== Liver metabolites in high-fat-fed mice with versus without Hypsizygus marmoreus ==

Mice on a high-fat diet, which induces fatty liver, received either an intervention with the edible beech mushroom Hypsizygus marmoreus or no intervention. Their livers were then profiled by untargeted HILIC LC-MS/MS. The mushroom was studied as a possible modulator of diet-associated hepatic steatosis, with the bile acid beta-muricholic acid proposed as a candidate mediator.

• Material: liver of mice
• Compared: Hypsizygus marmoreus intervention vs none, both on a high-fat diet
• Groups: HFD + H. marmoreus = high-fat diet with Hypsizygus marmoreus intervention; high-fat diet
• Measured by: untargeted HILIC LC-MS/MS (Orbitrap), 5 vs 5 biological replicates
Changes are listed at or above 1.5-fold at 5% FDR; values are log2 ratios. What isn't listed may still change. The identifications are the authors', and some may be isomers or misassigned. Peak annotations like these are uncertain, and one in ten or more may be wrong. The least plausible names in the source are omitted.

Of 327 compounds compared, none was higher and 2 lower in “HFD + H. marmoreus” than in “high-fat diet”.

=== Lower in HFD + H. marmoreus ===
name	log2_fold_change	replicates_agreeing
UDP-glucose	-1.4	5/5
Glutamine	-0.9	5/5

Few measured liver metabolites pass the test for a change with the mushroom. Among those lower are UDP-glucose, the activated sugar used for glycogen synthesis, and glutamine.